Title: TG 14:0_34:3

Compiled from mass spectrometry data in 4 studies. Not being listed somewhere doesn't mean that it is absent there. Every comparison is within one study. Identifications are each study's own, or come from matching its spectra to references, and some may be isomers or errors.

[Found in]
* blood serum (Homo sapiens)	1 study
* blood plasma (Homo sapiens)	1 study
* breast cancer cell lines (Homo sapiens)	1 study
* EO771 cells (Mus musculus)	1 study

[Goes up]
* 6 months after COVID-19 hospitalization vs healthy controls [EDTA blood plasma of adults]: 1.8x (n=28)
* 6-month convalescence vs acute COVID-19 [EDTA blood plasma of adults]: 2.2x (n=117)
* palmitoleic acid (5 µM, 2 days) vs DMSO [mouse EO771 breast cancer cells]: 19x (n=3)